== Acetylphosphate ==

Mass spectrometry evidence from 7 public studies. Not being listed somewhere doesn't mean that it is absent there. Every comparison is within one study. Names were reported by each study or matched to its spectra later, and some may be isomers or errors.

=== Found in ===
- cultured cells (Salmonella enterica): 2 studies
- cultured cells (Escherichia coli): 1 study
- lens fiber cells (Mus musculus): 1 study
- cecal content (Rattus norvegicus): 1 study
- cultured cells (Saccharomyces cerevisiae): 1 study
- cultured cells (Streptococcus pneumoniae): 1 study

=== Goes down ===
- fumarate vs glucose as carbon source — Escherichia coli K-12 cells grown in shake flasks — 1.8-fold (n=3)
- succinate vs glucose as carbon source — Escherichia coli K-12 cells grown in shake flasks — 2.2-fold (n=3)
- stationary phase (1 d) vs exponential phase, on glucose — Escherichia coli K-12 cells grown in shake flasks — 9.3-fold (n=3)
- stationary phase (3 d) vs exponential phase, on glucose — Escherichia coli K-12 cells grown in shake flasks — 8.5-fold (n=3)